Title: Oxytetracycline exposure and culture supernatant metabolites of sludge-derived bacterial consortia (positive-mode LC-MS)

Bacterial strains isolated from activated sludge acclimated to tetracycline antibiotics were grown alone or in combinations of two or three. Washed cells were incubated for 4 h in minimal medium with or without 10 mg/L oxytetracycline. The strains include Comamonas, Providencia and Brevundimonas species. Oxytetracycline is a hydroxylated tetracycline that inhibits bacterial protein synthesis at the 30S ribosomal subunit. Cell-free supernatants were profiled by untargeted LC-MS.

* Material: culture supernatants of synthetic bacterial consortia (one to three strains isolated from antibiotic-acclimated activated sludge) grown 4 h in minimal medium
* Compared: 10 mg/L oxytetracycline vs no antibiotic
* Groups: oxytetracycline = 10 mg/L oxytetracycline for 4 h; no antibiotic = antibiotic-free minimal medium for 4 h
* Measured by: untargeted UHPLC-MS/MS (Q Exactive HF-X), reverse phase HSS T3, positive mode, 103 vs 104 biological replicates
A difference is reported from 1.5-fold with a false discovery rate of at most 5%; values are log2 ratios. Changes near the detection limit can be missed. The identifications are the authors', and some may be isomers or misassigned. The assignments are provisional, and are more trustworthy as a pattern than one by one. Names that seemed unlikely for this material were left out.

Of 56 compounds compared, 1 was higher and 2 lower in “oxytetracycline” than in “no antibiotic”.

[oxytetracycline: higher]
* Riboflavin: +3.0

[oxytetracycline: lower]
* Proline: -1.3
* Indole-3-carboxaldehyde: -0.9

With oxytetracycline, riboflavin is higher in the medium, while proline and indole-3-carboxaldehyde are lower. The comparison averages over many strain combinations, and individual consortia may differ in their response.